## Polar metabolites in rosette leaves of soil-grown Arabidopsis thaliana Col-0 without salt

Arabidopsis thaliana Col-0 plants were grown in potting soil in a greenhouse and irrigated with a dilute nutrient solution without added sodium chloride. They served as the untreated controls in a stepwise salt-acclimation experiment and were harvested 24 days after imbibition. Rosette leaves were ground frozen, extracted with hot methanol and chloroform, and the water-soluble fraction was derivatized and profiled by gas chromatography with time-of-flight mass spectrometry.

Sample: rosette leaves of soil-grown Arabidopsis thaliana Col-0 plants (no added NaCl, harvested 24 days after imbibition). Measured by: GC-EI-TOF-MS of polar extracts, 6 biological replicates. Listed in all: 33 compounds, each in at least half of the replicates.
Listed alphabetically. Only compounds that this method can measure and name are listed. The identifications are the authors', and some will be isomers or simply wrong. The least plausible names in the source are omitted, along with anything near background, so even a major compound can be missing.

Aspartic acid; cis-Aconitic acid; Citric acid; Dehydroascorbic acid; Ethanolamine; Fructose; Fumaric acid; GABA; Galactinol; Galactose; Glucose; Glutamic acid; Glyceric acid; Glycerol; Glycine; Glycolic acid; Malic acid; myo-Inositol; Palmitic acid; Phenylalanine; Phosphate; Proline; Putrescine; Pyroglutamic acid; Raffinose; Spermidine; Stearic acid; Succinic acid; Sucrose.
Threonic acid; Threonine; Trehalose; Valine.

The list spans central leaf metabolism: tricarboxylic acid cycle intermediates (citrate, cis-aconitate, succinate, fumarate, malate), soluble sugars (glucose, fructose, sucrose, trehalose), amino acids and the polyamines putrescine and spermidine. Galactinol is the galactosyl donor for raffinose, the first of the raffinose family oligosaccharides, which plants use as compatible solutes and carbon stores. The list is not ranked by amount.